CAR 16:0;OH

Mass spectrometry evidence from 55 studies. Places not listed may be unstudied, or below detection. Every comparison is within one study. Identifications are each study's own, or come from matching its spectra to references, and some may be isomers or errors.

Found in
blood serum (Mus musculus): 8 studies
liver (Mus musculus): 4 studies
feces (Homo sapiens): 3 studies
blood serum (Rattus norvegicus): 3 studies
blood plasma (Homo sapiens): 2 studies
heart left ventricle (Mus musculus): 2 studies
blood plasma (Mus musculus): 2 studies
skeletal muscle (Mus musculus): 2 studies
heart (Mus musculus): 2 studies
gastrocnemius muscle (Mus musculus): 2 studies
brain (Mus musculus): 2 studies
blood plasma (Rattus norvegicus): 2 studies
liver (Rattus norvegicus): 2 studies
subcutaneous adipose tissue (Gallus gallus domesticus): 1 study
myometrium (Homo sapiens): 1 study
heart left ventricle (Homo sapiens): 1 study
colostrum (Homo sapiens): 1 study
colon (Homo sapiens): 1 study
Ramos cells (Homo sapiens): 1 study
dried blood spot (Homo sapiens): 1 study
patient-derived xenograft tumor (Homo sapiens with Mus musculus): 1 study
breast tumor (Homo sapiens): 1 study
meconium (Homo sapiens): 1 study
MCF-7 cells (Homo sapiens): 1 study
MDA-MB-231 cells (Homo sapiens): 1 study
glioblastoma xenograft (Homo sapiens with Mus musculus): 1 study
pancreas (Homo sapiens): 1 study
Panc 10.05 cells (Homo sapiens): 1 study
colon (Macaca fascicularis): 1 study
testis (Mus musculus): 1 study
oral squamous cell carcinoma (Mus musculus): 1 study
BV-2 cells (Mus musculus): 1 study
lung (Mus musculus): 1 study
stomach (Mus musculus): 1 study
heart ventricle (Mus musculus): 1 study
epididymal white adipose tissue (Mus musculus): 1 study
visceral white adipose tissue (Mus musculus): 1 study
prostate (Mus musculus): 1 study
placenta (Mus musculus): 1 study
fetal serum (Mus musculus): 1 study
brown adipose tissue (Mus musculus): 1 study
quadriceps muscle (Mus musculus): 1 study
embryonic fibroblasts (Mus musculus): 1 study
striatum (Mus musculus): 1 study
longissimus dorsi muscle (Ovis aries): 1 study
heart (Sus scrofa): 1 study

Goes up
blood plasma of rats | monocrotaline-induced PAH vs solvent control | 2.1-fold (n=6)
blood plasma of male BALB/c mice with experimental autoimmune myocarditis | day 21 vs day 10 of experimental autoimmune myocarditis, vehicle-treated | 1.8-fold (n=6)
blood serum of male mice on a 60% high-fat diet | ApcMin/+ vs wild type, both on a high-fat diet | 2.6-fold (n=6)
blood serum of adult male C57BL/6J mice | high-fat diet vs standard diet, wild type | 2-fold (n=4)
blood serum of 87-week-old female C57BL/6J mice | calorie restriction (fasted overnight) vs ad libitum feeding (not fasted) | 2.8-fold (n=8)
blood serum of 87-week-old female C57BL/6J mice | calorie restriction in two meals (fasted overnight) vs ad libitum feeding (not fasted) | 2.3-fold (n=8)
blood serum of 87-week-old female C57BL/6J mice | 4 h time-restricted feeding (fasted overnight) vs ad libitum feeding (not fasted) | 1.5-fold (n=7)
blood serum of 87-week-old female C57BL/6J mice | 8 h time-restricted feeding (fasted overnight) vs ad libitum feeding (not fasted) | 1.6-fold (n=7)
brain tissue (cortex, hippocampus and thalamus) of male C57BL/6J mice | stroke ipsilateral vs sham, 1 day | 1.6-fold (n=6)
interscapular brown adipose tissue of chow-fed male C57BL/6J mice | dark-phase onset (ZT12) vs light-phase onset (ZT0) | 4.7-fold (n=4)
heart ventricle tissue of mice | high-fat diet vs chow, wild type at 4 months | 1.6-fold (n=10)
liver of C57BL/6 mice | high-fat high-sucrose diet vs low-fat low-sucrose diet | 1.9-fold (n=8)
xenografts in Swiss nude mice of an IACS-010759-responsive patient-derived ER+ breast cancer bone metastasis model | IACS-010759 vs untreated, IACS-responsive PDX | 3.9-fold (n=5)
skeletal muscle of adult male C57BL/6J mice | high-fat diet vs standard diet, NQO1 transgenic | 2-fold (n=5)

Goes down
immortalized mouse embryonic fibroblasts (Pkm2 floxed, Cre-ER) | Pkm2 knockout (4-hydroxytamoxifen-induced Cre-ER) vs wild type | 3.9-fold (n=4)
heart ventricle tissue of mice | high-fat diet vs chow, wild type at 2 months | 1.8-fold (n=10)
human Ramos Burkitt lymphoma cells | BCR knockout vs wild type, both with oligomycin (1 µM overnight) | 3.7-fold (n=4)

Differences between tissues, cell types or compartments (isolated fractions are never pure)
brain tissue (cortex, hippocampus and thalamus) of male C57BL/6J mice | ipsilateral vs contralateral hemisphere, 1 day after stroke | 1.6-fold higher (n=7)